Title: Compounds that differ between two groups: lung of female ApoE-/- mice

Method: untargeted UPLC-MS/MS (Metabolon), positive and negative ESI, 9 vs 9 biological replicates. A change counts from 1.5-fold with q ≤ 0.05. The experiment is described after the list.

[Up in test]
* SM 37:1;O2 (tentative) | 2.7×, q=0.03
* SM 39:2;O2 (tentative) | 2.6×, q=0.003
* Nicotinamide N-oxide | 2.4×, q=0.001
* p-Cresol sulfate | 2.2×, q=0.04
* 1-Methyl-4-imidazoleacetic acid | 2.1×, q=0.004
* SM 38:1;O2 (tentative) | 1.9×, q=0.04
* DG 18:2_18:2 (tentative) | 1.8×, q=0.02
* Ribonic acid | 1.8×, q=3e-06
* Ophthalmic acid | 1.8×, q=0.001
* SM 18:1;O2/22:1 or SM 18:2;O2/22:0 or SM 16:1;O2/24:1 (tentative) | 1.7×, q=0.05
* SM 18:2;O2/23:1 (tentative) | 1.7×, q=0.02
* SM 38:2;O2 (tentative) | 1.7×, q=0.004
* SM 18:1;O2/18:1 or SM 18:2;O2/18:0 | 1.7×, q=0.002
* PC 18:0_22:6 | 1.7×, q=0.03
* PC 18:0_18:1 | 1.7×, q=0.04
* PE P-18:0/18:1 | 1.7×, q=0.02
* SM 33:1;O2 (tentative) | 1.7×, q=0.02
* LPE 18:0 (tentative) | 1.6×, q=0.04
* PE 18:1_18:1 | 1.6×, q=0.02
* SM 18:1;O2/14:0 or SM 16:1;O2/16:0 (tentative) | 1.6×, q=0.02
* SM 40:3;O2 (tentative) | 1.6×, q=0.04
* SM 18:1;O2/18:0 | 1.5×, q=0.02
* PE P-18:0/20:4 (tentative) | 1.5×, q=0.03
* PE P-16:0/18:1 (tentative) | 1.5×, q=0.03

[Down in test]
* epsilon-(gamma-Glutamyl)lysine | 3.8×, q=1e-06
* Dihydrobiopterin | 3.4×, q=1e-06
* Leu-Gln (tentative) | 2.8×, q=0.009
* Biopterin | 2.7×, q=0.007
* Pterin | 2.6×, q=0.0004
* Cystathionine | 2.4×, q=3e-05
* N-Acetylputrescine | 2.3×, q=0.0002
* LPI 18:2 (tentative) | 2.3×, q=0.001
* Phe-Gly | 2.2×, q=0.03
* LPS 16:0 (tentative) | 2.2×, q=0.0002
* Deoxyinosine | 2.2×, q=0.007
* Leu-Gly | 2.1×, q=0.02
* Itaconic acid | 2.1×, q=0.002
* Phe-Ala | 2.1×, q=0.004
* beta-Citrylglutamic acid | 2×, q=0.007
* Bilirubin | 1.9×, q=0.007
* Deoxycytidine | 1.9×, q=0.006
* Methylsuccinic acid | 1.9×, q=0.007
* Cysteine | 1.8×, q=0.02
* Guanidinoethyl sulfonate | 1.8×, q=0.009
* LPC P-16:0 (tentative) | 1.8×, q=0.0004
* Thioproline | 1.8×, q=0.009
* 3-Hydroxyhexanoylcarnitine | 1.8×, q=0.004
* Glycerophosphoinositol (tentative) | 1.8×, q=0.0004
* Methyl glucopyranoside | 1.8×, q=0.001
* Putrescine | 1.7×, q=0.02
* CAR 22:5 (tentative) | 1.7×, q=0.03
* LPI 18:1 (tentative) | 1.6×, q=0.02
* N-Acetylaspartic acid | 1.6×, q=0.001
* CDP-choline | 1.6×, q=0.007
* CAR 4:0 | 1.6×, q=0.02
* CAR 6:0;OH | 1.6×, q=0.008
* Betaine | 1.6×, q=0.003
* MG 16:1 (tentative) | 1.5×, q=0.05

The two groups: smoking cessation after 3 months vs continued cigarette smoke, 6 months. Female ApoE-/- mice were exposed to 3R4F reference cigarette smoke for 3 months and then either moved to filtered air for 3 further months (cessation) or kept on cigarette smoke for the full 6 months. A right lung lobe was profiled by untargeted liquid chromatography-mass spectrometry.

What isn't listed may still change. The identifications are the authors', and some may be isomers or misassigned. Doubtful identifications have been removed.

Metabolites raised by smoke, such as pterins, itaconate, bilirubin and epsilon-(gamma-glutamyl)lysine, are lower after cessation, while many sphingomyelins and several phosphatidylcholines and plasmalogen phosphatidylethanolamines are higher. The direction mirrors the smoke response, so these differences mostly describe removal of ongoing smoke effects.